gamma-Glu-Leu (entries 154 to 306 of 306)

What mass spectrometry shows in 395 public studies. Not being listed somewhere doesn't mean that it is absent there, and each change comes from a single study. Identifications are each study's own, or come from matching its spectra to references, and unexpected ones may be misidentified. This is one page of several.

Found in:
• stomach (Mus musculus)  1 study
• feces (Mus musculus with Chlamydia muridarum)  1 study
• B16 cells (Mus musculus)  1 study
• oral squamous cell carcinoma (Mus musculus)  1 study
• femur (Mus musculus)  1 study
• jejunum (Mus musculus)  1 study
• KPC cells (Mus musculus)  1 study
• MSIE cells (Mus musculus)  1 study
• intestine (Mus musculus)  1 study
• liver tumor (Mus musculus)  1 study
• colorectal tumor (Mus musculus)  1 study
• subcutaneous adipose tissue (Mus musculus)  1 study
• colonic contents (Mus musculus)  1 study
• gut contents (Mus musculus)  1 study
• kidney (Mus musculus)  1 study
• NIH-3T3 cells (Mus musculus)  1 study
• lens fiber cells (Mus musculus)  1 study
• epididymal white adipose tissue (Mus musculus)  1 study
• skeletal muscle (Mus musculus)  1 study
• visceral white adipose tissue (Mus musculus)  1 study
• embryonic stem cells (Mus musculus)  1 study
• prostate (Mus musculus)  1 study
• fetal serum (Mus musculus)  1 study
• cerebral cortex (Mus musculus)  1 study
• embryonic fibroblasts (Mus musculus)  1 study
• striatum (Mus musculus)  1 study
• hippocampus (Mus musculus)  1 study
• heart (Mus musculus)  1 study
• bone marrow monocytes (Mus musculus)  1 study
• leaf (Nicotiana benthamiana)  1 study
• root (Nicotiana tabacum)  1 study
• abdominal aorta (Oryctolagus cuniculus)  1 study
• blood plasma (Ovis aries)  1 study
• feces (Panthera tigris altaica)  1 study
• rhizome (Paris polyphylla)  1 study
• hemolymph (Plagiodera versicolora)  1 study
• cultured cells (Pseudomonas umsongensis)  1 study
• cultured cells (Raphidocelis subcapitata)  1 study
• blood plasma (Rattus norvegicus)  1 study
• colon (Rattus norvegicus)  1 study
• esophagus (Rattus norvegicus)  1 study
• lung (Rattus norvegicus)  1 study
• kidney (Rattus norvegicus)  1 study
• intestinal contents (Rattus norvegicus)  1 study
• hippocampus (Rattus norvegicus)  1 study
• CTX TNA2 cells (Rattus norvegicus)  1 study
• feces (Rhinolophus ferrumequinum)  1 study
• intestinal contents (Siniperca chuatsi)  1 study
• leaf (Solanum lycopersicum)  1 study
• leaf (Solanum tuberosum)  1 study
• shoot (Solanum tuberosum)  1 study
• seed (Sorghum bicolor)  1 study
• feces (Sus scrofa)  1 study
• biceps femoris muscle (Sus scrofa)  1 study
• cervix (Sus scrofa)  1 study
• colon contents (Sus scrofa)  1 study
• sausage (Sus scrofa)  1 study
• heart (Sus scrofa)  1 study
• ileum (Sus scrofa)  1 study
• feces (Trachemys scripta elegans)  1 study
• fruiting body (Tremella fuciformis)  1 study
• fine root (Trisetum flavescens)  1 study
• leaf (Vicia cracca)  1 study
• fine root (Vicia cracca)  1 study
• seed (Vicia faba)  1 study
• leaf (Zea mays)  1 study
• fermented mung bean sour liquid (microbial community with Vigna radiata)  1 study
• facial skin (microbial community with Mus musculus)  1 study
• compost (microbial community with Agaricus bisporus)  1 study
• fermented vegetable (microbial community with Brassica napus with Allium chrysanthum)  1 study
• supragingival dental plaque (microbial community with Homo sapiens)  1 study
• stinky tofu brine (microbial community with Glycine max)  1 study

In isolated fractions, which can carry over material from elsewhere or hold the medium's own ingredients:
• cultured cells, culture medium (Saccharomyces cerevisiae)  2 studies
• cultured cells, culture medium (Bacillus sp. HC-1)  1 study
• duodenum, mucus (Camelus bactrianus)  1 study
• jejunum, mucus (Camelus bactrianus)  1 study
• ileum, mucus (Camelus bactrianus)  1 study
• cultured cells, culture medium (Gordonia sp. HAEJ-1)  1 study
• urine, extracellular vesicles (Homo sapiens)  1 study
• gastric cancer organoids, culture medium (Homo sapiens)  1 study
• Caco-2 cells, culture medium (Homo sapiens)  1 study
• cultured cells, culture medium (Klebsiella aerogenes)  1 study
• cultured cells, culture medium (Leucobacter sp. HA-1 with Bacillus sp. HC-1)  1 study
• cultured cells, culture medium (Leucobacter sp. HA-1 with Gordonia sp. HAEJ-1)  1 study
• cultured cells, culture medium (Morganella morganii)  1 study
• proximal colon, mucus (Mus musculus)  1 study
• mid colon, mucus (Mus musculus)  1 study
• distal colon, mucus (Mus musculus)  1 study
• MSIE cells, culture medium (Mus musculus)  1 study
• cultured cells, culture medium (Proteus mirabilis)  1 study
• cultured cells, culture medium (Providencia stuartii)  1 study
• hydroponic culture solution, root exudates (Pseudostellaria heterophylla)  1 study
• hydroponic culture solution, root exudates (Pseudostellaria heterophylla with Peucedanum praeruptorum)  1 study
• cultured cells, culture medium (Saccharomyces cerevisiae with Weissella confusa)  1 study
• cultured cells, culture medium (Weissella confusa)  1 study

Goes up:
• fasting blood serum from adults; diabetic kidney disease vs controls: 1.7x (n=8)
• blood serum of adult male C57BL/6J mice; high-fat diet vs standard diet, wild type: 1.6x (n=4)
• blood serum of 24-week-old FVB mice; high-fat diet vs control diet, both Hi-MYC: 1.7x (n=6)
• blood serum of 87-week-old female C57BL/6J mice; calorie restriction (fasted overnight) vs ad libitum feeding (not fasted): 1.6x (n=8)
• cecal contents of mice; intestinal Muc2 knockout vs wild type, both with cerulein-induced acute pancreatitis: 1.5x (n=5)
• culture supernatant of 1/10 LB medium supplemented with Bacillus sp. HC-1 cell-lysate supernatant; Leucobacter sp. HA-1 grown vs uninoculated, in medium with Bacillus sp. HC-1 lysate: 3.1x (n=3)
• culture supernatant of 1/10 LB medium supplemented with Gordonia sp. HAEJ-1 cell-lysate supernatant; Leucobacter sp. HA-1 grown vs uninoculated, in medium with Gordonia sp. HAEJ-1 lysate: 5.8x (n=3)
• cells of Pseudomonas umsongensis strain CR14; pvdA deletion vs wild type, both grown with 2.0 mg/L cadmium: 2.7x (n=6)
• cultured cells of the green microalga Raphidocelis subcapitata; sertraline 1960 µg/L (24 h) vs DMSO solvent control: 2.5x (n=5)
• cultured cells of the green microalga Raphidocelis subcapitata; sertraline 4900 µg/L (24 h) vs DMSO solvent control: 8.3x (n=4)
• immortalized mouse embryonic fibroblasts (Pkm2 floxed, Cre-ER); Pkm2 knockout (4-hydroxytamoxifen-induced Cre-ER) vs wild type: 2.6x (n=4)
• feces of mice; high-fat diet vs control diet: 4.1x (n=3)
• human Hep-G2 hepatoblastoma cells; menadione (2 h) vs DMSO vehicle: 1.6x (n=4)
• human Hep-G2 hepatoblastoma cells; antimycin A (2 h) vs DMSO vehicle: 3.6x (n=4)
• human Hep-G2 hepatoblastoma cells; FCCP (2 h) vs DMSO vehicle: 2.2x (n=4)
• human Hep-G2 hepatoblastoma cells; mevastatin (2 h) vs DMSO vehicle: 1.6x (n=4)
• leaves of 5-week-old Arabidopsis thaliana plants (Col-0 background); P. syringae DC3000 vs mock (72 h), wild type Col-0: 6.4x (n=4)
• leaves of 5-week-old Arabidopsis thaliana plants (Col-0 background); P. syringae DC3000 vs mock (72 h), med16 mutant: 8x (n=4)
• leaves of 5-week-old Arabidopsis thaliana plants (Col-0 background); P. syringae DC3000 vs mock (72 h), med18 mutant: 4.2x (n=4)
• leaves of 5-week-old Arabidopsis thaliana plants (Col-0 background); P. syringae DC3000 vs mock (72 h), med25 mutant: 2.2x (n=4); this study has 3 more such comparisons
• liver of C57BL/6J mice; Ace2 knockout vs wild type: 2x (n=5)
• liver of C57BL/6 mice; postnatal day 56 vs postnatal day 21, vehicle-treated: 1.6x (n=6)
• immortalized mouse small intestinal epithelial (MSIE) cells; 2 mM butyrate (2 days) vs untreated: 3.9x (n=4)
• human PC-3M prostate cancer cells; KMT9α siRNA knockdown vs control siRNA (72 h): 2.7x (n=6)
• human Ramos Burkitt lymphoma cells; oligomycin (1 µM overnight) vs untreated, wild type: 2.1x (n=4)
• roots of Nicotiana tabacum plants grown in rhizoboxes; chemical plus organic fertilizer vs chemical fertilizer alone: 1.8x (n=3)
• preservative-free low-temperature pork sausage in natural porcine casing; storage at 20 °C for 6 days vs day 0: 1.8x (n=6)
• preservative-free low-temperature pork sausage in natural porcine casing; storage at 20 °C for 8 days vs day 0: 3.8x (n=6)
• preservative-free low-temperature pork sausage in natural porcine casing; storage at 20 °C for 10 days vs day 0: 4.9x (n=6)
• preservative-free low-temperature pork sausage in natural porcine casing; storage at 20 °C for 12 days vs day 0: 6.9x (n=6)
• developing seeds of Vicia faba; 45 vs 30 days after anthesis, grain cultivar QiDou No.2: 22x (n=6)
• developing seeds of Vicia faba; 45 vs 30 days after anthesis, vegetable cultivar TongCanXian No.7: 29x (n=6)
• seminal plasma of men; gonadotropin-treated idiopathic hypogonadotropic hypogonadism vs healthy: 4.9x (n=13)
• skin of female Yulin black duck embryos; embryonic day 21 vs embryonic day 15: 2.6x (n=6)
• taproots of greenhouse-grown sugarbeet (Beta vulgaris) plants; 120 d storage at 12 °C vs at harvest: 2.6x (n=6)
• urine of healthy human adults; men vs women: 1.5x (n=83)

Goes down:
• mouse B16 melanoma cells; DFMO vs untreated: 2.1x (n=7)
• blood plasma of male BALB/c mice with experimental autoimmune myocarditis; metformin vs vehicle, day 14 of experimental autoimmune myocarditis: 1.5x (n=6)
• blood serum of mice; control purified diet vs chow, at baseline (0 h): 1.5x (n=5)
• blood serum of mice; ketogenic diet vs chow, at baseline (0 h): 1.8x (n=5)
• blood serum of LPS-treated mice; high-fat diet vs normal diet, both with LPS: 2.1x (n=6)
• human blood serum; liver cirrhosis vs healthy: 1.9x (n=26)
• brain of mouse embryos in late gestation; embryonic day 19.5 vs 15.5: 1.9x (n=6)
• brain heart infusion broth culture medium of Fusobacterium mortiferum ATCC 25557; broth after Fusobacterium mortiferum growth vs uninoculated broth: 2.4x (n=4)
• culture supernatant of Saccharomyces cerevisiae F23; Weissella confusa-conditioned medium vs fresh YPDM: 2.2x (n=3)
• feces of Gansu red deer (Cervus elaphus kansuensis); wild vs captive red deer: 3.8x (n=6)
• mung bean sour liquid, a traditionally fermented food; 12 h vs 1 h of fermentation: 1.6x (n=6)
• mung bean sour liquid, a traditionally fermented food; 24 h vs 1 h of fermentation: 2.1x (n=6)
• whole larvae of the parasitic nematode Anisakis simplex; L4 larvae (from dolphin) vs L3 larvae (from hake): 160x (n=4)
• leaves of 5-week-old Arabidopsis thaliana plants (Col-0 background); med25 mutant vs wild type, both 72 h after P. syringae infection: 2.2x (n=4)
• liver grafts of male Lewis rats used in orthotopic liver transplantation; 7 days after transplantation vs before transplantation, control-diet grafts: 2.5x (n=6)
• skin biopsies from the lower leg of older human adults; acute wound edge day 1 vs unwounded skin: 2.2x (n=13)
• skin biopsies from the lower leg of older human adults; acute wound edge day 7 vs unwounded skin: 2.6x (n=13)
• Changsha stinky tofu fermentation brine; 15 days vs 0 days of fermentation: 5.3x (n=6)
• Changsha stinky tofu fermentation brine; 30 days vs 0 days of fermentation: 35x (n=6)
• Changsha stinky tofu fermentation brine; 45 days vs 0 days of fermentation: 6.3x (n=6)
• Changsha stinky tofu fermentation brine; 60 days vs 0 days of fermentation: 21x (n=6)

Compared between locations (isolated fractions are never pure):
• Camelus bactrianus mucus; ileal vs duodenal Peyer's patches: 7.5x lower (n=6)